Reverse-phase positive-mode metabolites of Thalassiosira pseudonana grown with cobalamin under low light

Thalassiosira pseudonana CCMP1335 was grown under low light in cobalamin (vitamin B12)-replete medium and harvested in exponential phase. Metabolites extracted from filtered cells were separated on a cyano reverse-phase column and measured by positive-mode mass spectrometry against standards.

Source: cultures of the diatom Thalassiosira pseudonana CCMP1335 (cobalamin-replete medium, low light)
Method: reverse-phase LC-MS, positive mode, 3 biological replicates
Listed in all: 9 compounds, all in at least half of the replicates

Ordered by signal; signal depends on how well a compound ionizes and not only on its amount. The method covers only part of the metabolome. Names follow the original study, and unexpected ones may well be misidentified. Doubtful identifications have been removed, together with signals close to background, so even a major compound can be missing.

Phenylalanine
Choline
Tyrosine
Tryptophan
Dimethylglycine
5'-Methylthioadenosine
Glutathione disulfide
S-Adenosylhomocysteine
FMN

The aromatic amino acids phenylalanine, tyrosine and tryptophan, together with choline, give the strongest signals. Only a small set of standard-confirmed compounds retained on this column is covered, so this is not a broad metabolite profile.